TG 16:0_16:1_18:3

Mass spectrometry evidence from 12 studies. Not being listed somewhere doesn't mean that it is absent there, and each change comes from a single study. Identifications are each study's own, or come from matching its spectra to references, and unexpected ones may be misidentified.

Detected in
• liver (Mus musculus) [2 studies]
• wing (Bombyx mori) [1 study]
• blood serum (Homo sapiens) [1 study]
• skin wound (Mus musculus) [1 study]
• blood plasma (Mus musculus) [1 study]
• skin (Mus musculus) [1 study]
• colon (Mus musculus) [1 study]
• backfat (Sus scrofa) [1 study]
• liver (Sus scrofa) [1 study]
• larva (Tenebrio molitor) [1 study]

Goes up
• high-MUFA diet vs low-fat diet, both under cold exposure with calorie restriction [interscapular brown adipose tissue of mice]: 2.6× (n=5)